Grain metabolites of red versus non-pigmented Asian rice (Oryza sativa) varieties

Unmilled grains of red-pericarp rice varieties from several Asian countries were compared with non-pigmented (brown) varieties by untargeted liquid chromatography–mass spectrometry. Red rice colour comes from proanthocyanidins, polymers built from flavan-3-ols such as catechin. Each variety contributes one sample.

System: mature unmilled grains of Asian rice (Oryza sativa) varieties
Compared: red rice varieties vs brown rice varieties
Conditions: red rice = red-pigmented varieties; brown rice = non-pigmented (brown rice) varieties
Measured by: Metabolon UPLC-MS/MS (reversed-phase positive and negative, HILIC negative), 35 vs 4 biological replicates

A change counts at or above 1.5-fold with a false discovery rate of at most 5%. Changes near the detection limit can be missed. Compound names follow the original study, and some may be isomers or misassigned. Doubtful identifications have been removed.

Of 443 compounds compared, 35 were higher and 43 lower in “red rice” than in “brown rice”.

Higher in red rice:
Catechin; 310×, 35/35 agree
Protocatechuic acid; 180×, 35/35 agree
Taxifolin; 63×, 35/35 agree
2,4,6-Trihydroxybenzoic acid; 58×, 35/35 agree
Spermidine; 9.2×, 35/35 agree
Glutathione; 8.3×, 32/32 agree
AMP; 8.1×, 30/35 agree
N-Acetylhistidine; 7.3×, 34/35 agree
Caffeic acid; 6.2×, 35/35 agree
Eriodictyol; 5×, 35/35 agree
Isovitexin; 3.6×, 32/33 agree
Cys-Gly; 3.6×, 28/28 agree
Nicotinamide; 3.5×, 33/35 agree
Feruloylquinic acid; 3.1×, 33/35 agree
2-Hydroxyadipic acid; 2.6×, 34/35 agree
Pyridoxine; 2.4×, 35/35 agree
Cer 18:0;O2/16:0; 2.2×, 31/35 agree
Sphinganine; 2.1×, 32/35 agree
Salicylic acid; 2×, 33/35 agree
Desaminotyrosine; 1.8×, 34/35 agree
Sinapic acid; 1.8×, 35/35 agree
PI 18:1_18:1; 1.7×, 32/32 agree
N-Acetylalanine; 1.6×, 33/35 agree
Riboflavin; 1.6×, 35/35 agree
4-Guanidinobutanoic acid; 1.6×, 34/35 agree
Pyridoxamine 5'-phosphate; 1.6×, 30/32 agree
Isoleucine; 1.5×, 33/35 agree
PG 16:0_18:1; 1.5×, 31/32 agree
Tartronic acid; 1.5×, 33/35 agree

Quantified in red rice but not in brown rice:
3,4-Dihydroxybenzaldehyde; 35/35 replicates
Isocitric acid; 33/35 replicates
Galacturonic acid; 29/35 replicates
Naringenin; 35/35 replicates
Heme; 31/35 replicates
Luteolin; 34/35 replicates

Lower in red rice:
MGMG 18:2 (tentative); 48×, 29/29 agree
MG 18:2; 45×, 35/35 agree
LPC 16:0 (tentative); 38×, 27/27 agree
MG 14:0; 36×, 26/26 agree
DGMG 18:2 (tentative); 34×, 24/24 agree
2-Hydroxybehenic acid; 23×, 35/35 agree
MG 18:1; 21×, 35/35 agree
LPG 18:0; 16×, 24/24 agree
2-Hydroxyeicosanoic acid (tentative); 16×, 35/35 agree
FA 20:1; 15×, 35/35 agree
DGMG 16:0 (tentative); 15×, 22/22 agree
FA 20:2; 14×, 13/13 agree
LPI 18:1; 13×, 26/26 agree
MG 18:3; 12×, 14/14 agree
LPI 16:0; 12×, 28/28 agree
MGMG 16:0 (tentative); 11×, 13/13 agree
MG 16:0; 9.1×, 28/28 agree
Oleic acid or Vaccenic acid; 8.7×, 35/35 agree
Behenic acid (tentative); 5.9×, 34/34 agree
Agmatine; 5.7×, 28/29 agree
N-Acetyltryptophan; 5.6×, 7/7 agree
4-Hydroxybenzyl alcohol; 4.5×, 14/14 agree
LPI 18:2 (tentative); 4.2×, 35/35 agree
2-Hydroxystearic acid; 4.1×, 33/33 agree
2-Hydroxypalmitic acid; 3.5×, 35/35 agree
Linoleic acid; 3.3×, 35/35 agree
Kynurenine; 3.3×, 35/35 agree
Thiamine; 3.2×, 35/35 agree
Putrescine; 2.6×, 34/34 agree
LPG 18:3 (tentative); 2.4×, 34/34 agree
Palmitic acid; 2.4×, 35/35 agree
Arachidic acid; 2.3×, 35/35 agree
MGMG 18:3 (tentative); 2.3×, 35/35 agree
FA 18:3; 2.1×, 35/35 agree
Linoleoyl ethanolamide; 2.1×, 33/35 agree
Uridine; 2×, 35/35 agree
DGMG 18:3 (tentative); 2×, 18/19 agree
Cysteic acid; 2×, 35/35 agree
Indole-3-carboxylic acid; 1.9×, 33/35 agree
Syringaldehyde; 1.9×, 32/35 agree
FA 16:2; 1.9×, 33/35 agree
Myristic acid; 1.8×, 34/35 agree
Palmitoleic acid; 1.7×, 33/35 agree

Catechin, protocatechuic acid, taxifolin and 2,4,6-trihydroxybenzoic acid are the largest increases in red rice. Monoacylglycerols, monogalactosyl- and digalactosylmonoacylglycerols, lysophospholipids and free fatty acids are strongly lower, so lipid breakdown products are less abundant in red grains. Not all varieties were grown at the same site.